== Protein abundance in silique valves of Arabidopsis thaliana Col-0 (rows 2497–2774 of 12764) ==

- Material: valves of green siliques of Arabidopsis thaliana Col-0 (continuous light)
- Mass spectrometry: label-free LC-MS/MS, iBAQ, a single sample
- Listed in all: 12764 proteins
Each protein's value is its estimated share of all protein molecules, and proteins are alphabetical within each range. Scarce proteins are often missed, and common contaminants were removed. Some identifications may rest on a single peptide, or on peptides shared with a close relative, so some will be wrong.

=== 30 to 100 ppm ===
gene	accession	protein
ABCB25	Q9LVM1	ABC transporter B family member 25, mitochondrial
ABCC2	Q42093	ABC transporter C family member 2
ABCC8	Q8LGU1	ABC transporter C family member 8
ABCF1	Q9FJH6	ABC transporter F family member 1
ACA11	Q9M2L4	Putative calcium-transporting ATPase 11, plasma membrane-type
ACO4	Q06588	1-aminocyclopropane-1-carboxylate oxidase 4
ACP1	P11829	Acyl carrier protein 1, chloroplastic
ADNT1	O04619	Mitochondrial adenine nucleotide transporter ADNT1
AHA4	Q9SU58	ATPase 4, plasma membrane-type
ALDH3I1	Q8W033	Aldehyde dehydrogenase family 3 member I1, chloroplastic
ALT3	Q8W583	Acyl-acyl carrier protein thioesterase ATL3, chloroplastic
ALY2	Q8L719	THO complex subunit 4B
AMPD	O80452	AMP deaminase
AOX1A	Q39219	Ubiquinol oxidase 1a, mitochondrial
AOX1B	O23913	Ubiquinol oxidase 1b, mitochondrial
AP17	Q84WL9	AP-2 complex subunit sigma
AP1M2	O22715	AP-1 complex subunit mu-2
AP4M	Q9SB50	AP-4 complex subunit mu
APK1	Q43295	Adenylyl-sulfate kinase 1, chloroplastic
ARP7	Q8L4Y5	Actin-related protein 7
ASB2	Q9FJM5	Anthranilate synthase beta subunit 2, chloroplastic
At1g04970	Q9MAU5	Putative BPI/LBP family protein At1g04970
At1g05150	O23052	Uncharacterized TPR repeat-containing protein At1g05150
At1g07700	Q9C5C5	Thioredoxin-like 4, chloroplastic
At1g09870	AT1G09870	Multiple inositol polyphosphate phosphatase 1
At1g10310	Q9SY73	NADPH-dependent pterin aldehyde reductase
AT1G13340	AT1G13340	
At1g14640	AT1G14640	SWAP (Suppressor-of-White-APricot)/surp domain-containing protein
At1g15540	AT1G15540	2-oxoglutarate-dependent dioxygenase-like protein
At1g16790	AT1G16790	At1g16790
At1g21065	AT1G21065	Uncharacterized protein At1g21065
At1g21900	Q8RWM6	Transmembrane emp24 domain-containing protein p24delta5
At1g24050	AT1G24050	At1g24050/T23E23_11
At1g29380	AT1G29380	Carbohydrate-binding X8 domain superfamily protein
At1g31730	Q8L7A9	AP-4 complex subunit epsilon
At1g44835	AT1G44835	YbaK/aminoacyl-tRNA synthetase-associated domain-containing protein
At1g49140	Q9M9B4	NADH dehydrogenase [ubiquinone] 1 beta subcomplex subunit 10-A
At1g50450	AT1G50450	Saccharopine dehydrogenase NADP binding domain-containing protein
At1g51160	AT1G51160	Trafficking protein particle complex subunit
At1g52670	AT1G52670	(thale cress) hypothetical protein
At1g52730	AT1G52730	Serine-threonine kinase receptor-associated protein
At1g55090	Q9C723	Glutamine-dependent NAD(+) synthetase
At1g56000	AT1G56000	FAD/NAD(P)-binding oxidoreductase family protein
At1g65020	AT1G65020	At1g65020
At1g69510	AT1G69510	cAMP-regulated phosphoprotein 19-related protein
At1g71840	AT1G71840	Transducin family protein / WD-40 repeat family protein
At1g76140	AT1G76140	Prolyl endopeptidase
At2g02400	AT2G02400	NAD(P)-binding Rossmann-fold superfamily protein
At2g03200	AT2G03200	Putative chloroplast nucleoid DNA binding protein
At2g04690	AT2G04690	Pyridoxamine 5'-phosphate oxidase family protein
At2g14880	AT2G14880	DM2 domain-containing protein
At2g20930	AT2G20930	AT2G20930 protein
At2g23090	O64818	Uncharacterized protein At2g23090
At2g23820	AT2G23820	5'-deoxynucleotidase
At2g25830	O82314	Probable transcriptional regulatory protein At2g25830
At2g30170	O64730	Probable protein phosphatase 2C 26
At2g30695	AT2G30695	peptidylprolyl isomerase
At2g31725	AT2G31725	(thale cress) hypothetical protein
At2g33255	Q8RYE9	Haloacid dehalogenase-like hydrolase domain-containing protein At2g33255
At2g33410	AT2G33410	RRM domain-containing protein
At2g36835	AT2G36835	(thale cress) hypothetical protein
At2g38000	AT2G38000	Chaperone protein dnaJ-like protein
At2g38610	Q9ZVI3	KH domain-containing protein At2g38610
At2g38710	Q9ZVJ2	Uncharacterized protein At2g38710
AT2G40316	AT2G40316	
At2g47970	O82264	NPL4-like protein 2
At3g03070	Q9M9M6	NADH dehydrogenase [ubiquinone] iron-sulfur protein 6, mitochondrial
At3g07320	AT3G07320	glucan endo-1,3-beta-D-glucosidase
At3g12345	AT3G12345	(thale cress) hypothetical protein
At3g18860	AT3G18860	Transducin family protein / WD-40 repeat family protein
At3g19340	AT3G19340	Aminopeptidase (DUF3754)
At3g45770	Q8LCU7	Enoyl-[acyl-carrier-protein] reductase, mitochondrial
At3g48460	Q9STM6	GDSL esterase/lipase At3g48460
At3g51050	AT3G51050	FG-GAP repeat-containing protein
At3g51130	Q9SD33	PHAF1 protein At3g51130
At3g51140	AT3G51140	DnaJ (DUF3353)
At3g52990	AT3G52990	Pyruvate kinase
At3g55140	AT3G55140	Pectate lyase
At3g56130	AT3G56130	Lipoyl-binding domain-containing protein
AT3G61540	AT3G61540	
AT3G62840	AT3G62840	
At3g63260	AT3G63260	non-specific serine/threonine protein kinase
At4g08520	Q8H1F4	Coatomer subunit zeta-3
At4g10000	AT4G10000	Thioredoxin family protein
At4g10480	Q9SZY1	Nascent polypeptide-associated complex subunit alpha-like protein 4
At4g11175	O82499	Translation initiation factor IF-1, chloroplastic
At4g12830	AT4G12830	AT4g12830/T20K18_180
At4g15630	Q8L8Z1	CASP-like protein 1E1
At4g16180	AT4G16180	Uncharacterized protein
At4g16800	F4JML5	Probable enoyl-CoA hydratase 2, mitochondrial
At4g18930	O04147	Cyclic phosphodiesterase
AT4G20760	AT4G20760	
At4g20930	Q9SUC0	Probable 3-hydroxyisobutyrate dehydrogenase, mitochondrial
At4g28300	AT4G28300	Formin-like protein (DUF1421)
At4g30220	Q9SUM2	Probable small nuclear ribonucleoprotein F
At4g32590	AT4G32590	2Fe-2S ferredoxin-type domain-containing protein
At5g02570	Q9LZ45	Histone H2B.9
At5g03345	Q2HIM5	Membrane magnesium transporter
At5g04420	AT5G04420	Acyl-CoA-binding domain-containing protein
At5g04710	AT5G04710	aspartyl aminopeptidase
AT5G05520	AT5G05520	
At5g09310	Q9FY84	Probable gamma-secretase subunit PEN-2
At5g10780	AT5G10780	ER membrane protein complex subunit 4
At5g13200	Q9LYV6	GEM-like protein 5
At5g15640	AT5G15640	Mitochondrial substrate carrier family protein
At5g16400	Q9XFH9	Thioredoxin F2, chloroplastic
At5g19050	AT5G19050	Uncharacterized protein
AT5G19290	AT5G19290	
At5g20060	AT5G20060	Alpha/beta-Hydrolases superfamily protein
At5g20140	AT5G20140	(thale cress) hypothetical protein
At5g20970	AT5G20970	HSP20-like chaperones superfamily protein
At5g21060	AT5G21060	Homoserine dehydrogenase
At5g43830	AT5G43830	DUF3700 domain-containing protein
At5g47190	Q8RXX5	Large ribosomal subunit protein bL19cy
At5g47840	Q9FIJ7	Adenylate kinase 2, chloroplastic
At5g49900	AT5G49900	Non-lysosomal glucosylceramidase
AT5G51400	AT5G51400	
At5g52320	AT5G52320	CYP96A4
At5g57460	AT5G57460	AT5G57460 protein
At5g58770	Q56Y11	Dehydrodolichyl diphosphate synthase 2
At5g62140	AT5G62140	Uncharacterized protein At5g62140
At5g62930	Q9FM04	GDSL esterase/lipase At5g62930
At5g63180	Q93Z25	Probable pectate lyase 22
At5g65840	AT5G65840	Thioredoxin superfamily protein
ATG7	Q94CD5	Ubiquitin-like modifier-activating enzyme atg7
ATS1	Q43307	Glycerol-3-phosphate acyltransferase, chloroplastic
AXR1	P42744	NEDD8-activating enzyme E1 regulatory subunit AXR1
BCE2	Q9M7Z1	Lipoamide acyltransferase component of branched-chain alpha-keto acid dehydrogenase complex, mitochondrial
BETAA-AD	Q9LDK9	Beta-adaptin-like protein A
BIG5	F4IXW2	Brefeldin A-inhibited guanine nucleotide-exchange protein 5
BRO1	F4HXZ1	Vacuolar-sorting protein BRO1
BSL2	Q9SJF0	Serine/threonine-protein phosphatase BSL2
CB5-A	Q9FDW8	Cytochrome b5 isoform A
CBC2	Q9FGB1	Serine/threonine-protein kinase 52
CBSCBSPB4	AT5G50640	
CLPR2	Q9XJ36	ATP-dependent Clp protease proteolytic subunit-related protein 2, chloroplastic
CP33	Q39061	RNA-binding protein CP33, chloroplastic
CPN60B2	Q9LJE4	Chaperonin 60 subunit beta 2, chloroplastic
CYC1-2	Q9FKS5	Cytochrome c1 2, heme protein, mitochondrial
CYP22	Q9ZVJ4	Peptidyl-prolyl cis-trans isomerase CYP22
CYP76C2	O64637	Cytochrome P450 76C2
CYTC-2	Q9T0G2	Cytochrome c-2
DCI1	Q9FHR8	Delta(3,5)-Delta(2,4)-dienoyl-CoA isomerase, peroxisomal
DIR1	Q8W453	Putative lipid-transfer protein DIR1
DJA6	Q9SJZ7	Chaperone protein dnaJ A6, chloroplastic
DRG1	Q9LQK0	Developmentally-regulated G-protein 1
ECI2	O23299	Enoyl-CoA delta isomerase 2, peroxisomal
EIF(ISO)4G1	Q93ZT6	Eukaryotic translation initiation factor isoform 4G-1
EIF6-2	Q9M060	Eukaryotic translation initiation factor 6-2
ENO3	Q9ZW34	Cytosolic enolase 3
EP3	Q9M2U5	Endochitinase EP3
ERABP1	P33487	Auxin-binding protein 1
ERD15	Q39096	Protein EARLY RESPONSIVE TO DEHYDRATION 15
FHY	Q84MD8	Bifunctional riboflavin kinase/FMN phosphatase
FIB1	Q9FEF8	rRNA 2'-O-methyltransferase fibrillarin 1
FKBP16-1	Q944B0	Peptidyl-prolyl cis-trans isomerase FKBP16-1, chloroplastic
FLA16	Q8RWC5	Fasciclin-like arabinogalactan protein 16
FLK	Q9SR13	Flowering locus K homology domain
FLU	Q940U6	Protein FLUORESCENT IN BLUE LIGHT, chloroplastic
FOLD1	A2RVV7	Bifunctional protein FolD 1, mitochondrial
FOLD4	O65271	Bifunctional protein FolD 4, chloroplastic
FPF1	O23624	Flowering-promoting factor 1
FPS1	Q09152	Farnesyl pyrophosphate synthase 1, mitochondrial
G6PD5	Q9LK23	Glucose-6-phosphate 1-dehydrogenase 5, cytoplasmic
GAMMA-ADR	Q84K16	AP-1 complex subunit gamma-1
GB1	P49177	Guanine nucleotide-binding protein subunit beta
GET3B	A1L4Y1	ATPase GET3B
GLC	O80816	Acyltransferase GLAUCE
GMII	Q9LFR0	Alpha-mannosidase 2
GRF8	P48348	14-3-3-like protein G-BOX factor 14 kappa
GRXS17	Q9ZPH2	Monothiol glutaredoxin-S17
GSTF6	P42760	Glutathione S-transferase F6
GSTU17	Q9FUS8	Glutathione S-transferase U17
GSTU27	Q9LZG7	Glutathione S-transferase U27
GULLO3	Q9LYD8	L-gulonolactone oxidase 3
HISN2	O82768	Histidine biosynthesis bifunctional protein hisIE, chloroplastic
HO1	O48782	Heme oxygenase 1, chloroplastic
HOL1	Q0WP12	Thiocyanate methyltransferase 1
HSP90-1	P27323	Heat shock protein 90-1
IGPS	P49572	Indole-3-glycerol phosphate synthase, chloroplastic
IMPA4	O80480	Importin subunit alpha-4
ITPK1	Q9SBA5	Inositol-tetrakisphosphate 1-kinase 1
KAI2	Q9SZU7	Probable esterase KAI2
KEA1	Q9ZTZ7	K(+) efflux antiporter 1, chloroplastic
KIN8B	Q9SCJ4	Kinesin-like protein KIN-8B
KLCR1	O81629	Protein KINESIN LIGHT CHAIN-RELATED 1
KOC1	Q8RWX4	Protein KINASE OF THE OUTER CHLOROPLAST MEMBRANE 1
LAC12	Q9FLB5	Laccase-12
LACS3	Q9C7W4	Long chain acyl-CoA synthetase 3
LIR1	Q96500	Light-regulated protein 1, chloroplastic
LPA2	F4KDA6	Protein LPA2
MBD11	Q9LW00	Methyl-CpG-binding domain-containing protein 11
MCTP6	Q9SKA3	Multiple C2 domain and transmembrane region protein 6
MLO1	O49621	MLO-like protein 1
MO2	O81816	Monooxygenase 2
MOT2	Q0WP36	Molybdate transporter 2
MPK6	Q39026	Mitogen-activated protein kinase 6
MRF3	Q8W4Q4	MA3 DOMAIN-CONTAINING TRANSLATION REGULATORY FACTOR 3
MTK	Q9C6D2	Methylthioribose kinase
NAGLU	Q9FNA3	Alpha-N-acetylglucosaminidase
NAP1;1	Q9SZI2	Nucleosome assembly protein 1;1
NBP35	Q8H1Q2	Cytosolic Fe-S cluster assembly factor NBP35
ndhF	P56752	NAD(P)H-quinone oxidoreductase subunit 5, chloroplastic
NFYB2	Q9FGJ3	Nuclear transcription factor Y subunit B-2
NFYC9	Q8L4B2	Nuclear transcription factor Y subunit C-9
NPF2.13	Q8RX77	Protein NRT1/ PTR FAMILY 2.13
NPF8.3	P46032	Protein NRT1/ PTR FAMILY 8.3
NPSN13	Q9LRP1	Novel plant SNARE 13
OEP7	Q9SVC4	Outer envelope membrane protein 7
OVA2	Q8RXK8	Isoleucine--tRNA ligase, chloroplastic/mitochondrial
OVA9	Q8W4F3	Glutamine--tRNA ligase, cytoplasmic
PAE2	Q42134	Proteasome subunit alpha type-5-B
PAE9	B9DFR3	Pectin acetylesterase 9
PAF2	O23712	Proteasome subunit alpha type-1-B
PAL2	P45724	Phenylalanine ammonia-lyase 2
PAL4	Q9SS45	Phenylalanine ammonia-lyase 4
PAPP5	Q84XU2	Serine/threonine-protein phosphatase 5
PBD1	O23714	Proteasome subunit beta type-2-A
PDH-E1 BETA	Q9C6Z3	Pyruvate dehydrogenase E1 component subunit beta-2, chloroplastic
PDIL1-6	Q66GQ3	Protein disulfide isomerase-like 1-6
PECT1	Q9ZVI9	Ethanolamine-phosphate cytidylyltransferase
PER47	Q9SZB9	Peroxidase 47
PERK1	Q9LV48	Proline-rich receptor-like protein kinase PERK1
PES2	Q9LW26	Phytyl ester synthase 2, chloroplastic
PEX14	Q9FXT6	Peroxisomal membrane protein PEX14
PFP-ALPHA1	Q9SYP2	Pyrophosphate--fructose 6-phosphate 1-phosphotransferase subunit alpha 1
PGLP2	Q8GWU0	Phosphoglycolate phosphatase 2
PHB6	Q9SIL6	Prohibitin-6, mitochondrial
PIMT1	Q42539	Protein-L-isoaspartate O-methyltransferase 1
PMK	Q9C6T1	Phosphomevalonate kinase, peroxisomal
PP16-1	Q9M2T2	16 kDa phloem protein 1
PP2AA2	Q38950	Serine/threonine-protein phosphatase 2A 65 kDa regulatory subunit A beta isoform
PRA1B4	O80915	PRA1 family protein B4
PRA1F3	Q9LIC6	PRA1 family protein F3
PRF3	Q9FE63	Profilin-3
PSAT2	Q9SHP0	Phosphoserine aminotransferase 2, chloroplastic
PSL4	Q9FM96	Glucosidase 2 subunit beta
PTEN2A	Q9LT75	Phosphatidylinositol 3,4,5-trisphosphate 3-phosphatase and protein-tyrosine-phosphatase PTEN2A
PTI12	O49339	PTI1-like tyrosine-protein kinase 2
PUR7	P38025	Phosphoribosylaminoimidazole-succinocarboxamide synthase, chloroplastic
PUX10	Q9M0N1	Plant UBX domain-containing protein 10
PVA13	Q84WW5	Vesicle-associated protein 1-3
PVA41	Q1ECE0	Vesicle-associated protein 4-1
PVA42	Q8VYN2	Vesicle-associated protein 4-2
RABA1C	Q9FK68	Ras-related protein RABA1c
RABA4A	Q9FJN8	Ras-related protein RABA4a
RAE1	Q38942	Protein RAE1
RAF1.1	Q9LKR8	Rubisco accumulation factor 1.1, chloroplastic
RBP45A	Q9FPJ8	Polyadenylate-binding protein RBP45A
RHIP1	Q84K90	RGS1-HXK1-interacting protein 1
RIC7	AT4G28560	
RPL10AB	P59230	Large ribosomal subunit protein uL1y
RPL28	O22795	Large ribosomal subunit protein bL28c
RPL5B	P49227	Large ribosomal subunit protein uL18y
RPP8	Q8W4J9	Disease resistance protein RPP8
RS41	P92966	Serine/arginine-rich splicing factor RS41
RZ1A	Q9LIN3	Glycine-rich RNA-binding protein RZ1A
SC35	Q9FMG4	Serine/arginine-rich splicing factor SC35
SEC10a	X5JA13	Exocyst complex component SEC10a
SHM2	Q94C74	Serine hydroxymethyltransferase 2, mitochondrial
SNX2A	Q8L5Z7	Sorting nexin 2A
SR1IP1	Q66GP0	BTB/POZ domain-containing protein SR1IP1
SRP19	Q943Z6	Signal recognition particle 19 kDa protein
STN8	Q9LZV4	Serine/threonine-protein kinase STN8, chloroplastic
STP1	P23586	Sugar transport protein 1
STT3A	Q93ZY3	Dolichyl-diphosphooligosaccharide--protein glycosyltransferase subunit STT3A
SYP22	P93654	Syntaxin-22
TOC33	O23680	Translocase of chloroplast 33, chloroplastic
TOL1	Q9LFL3	TOM1-like protein 1
UBC3	P42746	Ubiquitin-conjugating enzyme E2 3
UGT92A1	Q9LXV0	UDP-glycosyltransferase 92A1
UXS5	Q9SN95	UDP-glucuronic acid decarboxylase 5
VAMP714	Q9FMR5	Vesicle-associated membrane protein 714
VPS26A	Q9FJD0	Vacuolar protein sorting-associated protein 26A
XCP2	Q9LM66	Cysteine protease XCP2
XK1	Q8L794	D-ribulose kinase
XTH22	Q38857	Xyloglucan endotransglucosylase/hydrolase protein 22
ycf3	P61843	Photosystem I assembly protein Ycf3